## Metabolites in human blood plasma from adults in a microplastic exposure and polyphenol trial (positive ion mode)

Venous blood was collected into EDTA tubes from adults in a two-phase study, and plasma was separated from it. The first phase looked at people with differing microplastic exposure. The second tested a composite polyphenol supplement against placebo for 28 days in a randomized, double-blind trial. Plasma extracts were analysed by reverse-phase liquid chromatography with high-resolution mass spectrometry in positive ion mode, with all participants and conditions pooled.

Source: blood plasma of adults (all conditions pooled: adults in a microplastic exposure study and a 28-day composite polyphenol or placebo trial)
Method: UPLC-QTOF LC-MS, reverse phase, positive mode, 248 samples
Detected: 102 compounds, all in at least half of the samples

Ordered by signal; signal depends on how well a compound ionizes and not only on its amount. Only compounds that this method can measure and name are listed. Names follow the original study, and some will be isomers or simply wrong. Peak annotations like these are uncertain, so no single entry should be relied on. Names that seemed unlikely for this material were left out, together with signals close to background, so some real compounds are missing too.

PC 34:2; LPC 16:0; PC 18:0_18:2; PC 16:0_20:4; PC 18:0_20:4; LPC 18:2; LPC 18:0; PC 16:0_22:6; PC 16:0_20:5; LPC 18:1; LPC 20:4; PC 18:0_22:6; Tryptophan; SM 34:2;O2; PC 18:0_22:5; PC 16:0_18:3; PC P-16:0/20:4.
Isoleucine; SM 18:1;O2/18:1; LPC 18:3; PC O-16:0_22:6; Carnitine; Leucine; CAR 2:0; LPC 22:6; LPC 20:3; Proline; Gly-Hyp; LPC 16:1; LPC P-16:0; PC O-16:0/18:2; Betaine; DG 18:1_18:1; Uric acid.
LPE 18:2; CAR 10:0; CAR 18:2; CAR 18:1; LPC O-16:0; CAR 16:0; Creatine; LPC 22:5; Glutamine; CAR 8:0; Stachydrine; Tyrosine; Arginine; LPE 18:0; PE 20:4/P-18:0; PE P-16:0/22:6; PC 32:0.
Caffeine; Phenylacetylglutamine; CAR 4:0; Pipecolic acid; Histidine; CAR 12:0; Paraxanthine; LPE 18:1; 2-Methylbutyrylcarnitine; Kynurenine; Cortisol; CAR 3:0; Uracil; LPE 20:4; LPE 16:0; CAR 16:1; CAR 6:0.
Methionine; Deoxycarnitine; Glycerophosphocholine; CAR 14:0; Glycodeoxycholic acid; Urobilin; Theobromine; Glycocholic acid; 1-Methylhistidine; gamma-Glu-Val; Pantothenic acid; Citrulline; Indolelactic acid; gamma-Glu-Phe; Cortisone; gamma-Glu-Tyr; LPE P-16:0.
Pro-Hyp; Pro-Phe; Hypoxanthine; Indole-3-propionic acid; Glutarylcarnitine; Indole-3-acetic acid; LPE P-18:0; Trimethylamine N-oxide; Ala-Ile; S1P; 3-Hydroxyanthranilic acid; N-Acetylornithine; Sphingosine; Ile-Leu; Nicotinamide; Serotonin; Trigonelline.

Phosphatidylcholines and lysophosphatidylcholines dominate the strongest signals, as expected for plasma measured in positive mode, since choline-containing lipids ionize readily. A series of acylcarnitines of varied chain length is detected along with common amino acids. Dietary markers such as caffeine, paraxanthine, stachydrine and trigonelline are also detected.